Schaftoside

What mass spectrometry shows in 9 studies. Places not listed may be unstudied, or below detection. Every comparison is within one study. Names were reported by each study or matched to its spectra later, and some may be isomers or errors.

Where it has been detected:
• leaf (Camellia sinensis); 2 studies
• tea infusion (Camellia sinensis); 1 study
• leaf (Chimonobambusa quadrangularis); 1 study
• flower (Dendrobium officinale); 1 study
• seed (Oryza sativa); 1 study
• leaf sheath (Oryza sativa); 1 study
• pasture forage (microbial community); 1 study

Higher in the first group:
• var. trengganuensis vs var. deltoidea, both from Kuala Terengganu — leaves of Ficus deltoidea plants — 5.8x (n=6)
• divergent bilobata accession vs typical var. bilobata, both from Kuala Terengganu — leaves of Ficus deltoidea plants — 1700x (n=6)
• var. trengganuensis vs var. deltoidea, both from Batu Pahat — leaves of Ficus deltoidea plants — 4.8x (n=5)

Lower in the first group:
• var. angustifolia vs var. deltoidea, both from Kuala Terengganu — leaves of Ficus deltoidea plants — 260x (n=4)
• var. bilobata vs var. deltoidea, both from Kuala Terengganu — leaves of Ficus deltoidea plants — 260x (n=6)
• var. angustifolia vs var. deltoidea, both from Batu Pahat — leaves of Ficus deltoidea plants — 74x (n=6)